Small-molecule content of in vitro differentiated Th1 cells from wild-type C57BL/6J mice

Naive CD4+ T cells were isolated from the spleens of wild-type C57BL/6J mice. They were driven toward the type 1 helper (Th1) fate for five days with plate-bound anti-CD3 and soluble anti-CD28, together with IL-2, IL-12 and an IL-4-blocking antibody. Polar and lipid-derived metabolites were then extracted and measured by gas chromatography–time-of-flight mass spectrometry after chemical derivatization. These cells are the wild-type controls in a study of GAT-2, a GABA transporter.

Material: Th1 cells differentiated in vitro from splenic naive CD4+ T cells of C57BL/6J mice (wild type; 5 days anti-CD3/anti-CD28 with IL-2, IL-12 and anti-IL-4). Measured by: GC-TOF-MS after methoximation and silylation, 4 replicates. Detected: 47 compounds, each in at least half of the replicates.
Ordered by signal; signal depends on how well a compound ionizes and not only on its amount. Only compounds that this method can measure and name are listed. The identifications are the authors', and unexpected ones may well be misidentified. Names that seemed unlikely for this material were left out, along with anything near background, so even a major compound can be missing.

Phosphate
Lactic acid
Palmitic acid
myo-Inositol
Stearic acid
Glycerol
Proline
Isoleucine
Alanine
MG 16:0
Monostearin
Urea
Glutamine
Ornithine
Valine
Glycine
Tyrosine
Tryptophan
Aspartic acid
Serine
Succinic acid
Cysteine
Myristic acid
Malic acid
Phenylalanine
Oleic acid
Methionine
Glucose 6-phosphate
Linoleic acid
Lysine
Glutamic acid
Glycerol 1-phosphate
6-Phosphogluconic acid
Uracil
Pyruvic acid
Adenosine
Asparagine
Cystine
Citrulline
Arachidonic acid
Fumaric acid
Thymidine
Isocitric acid
Pantothenic acid
Palmitoleic acid
2-Hydroxybutyric acid
Xanthine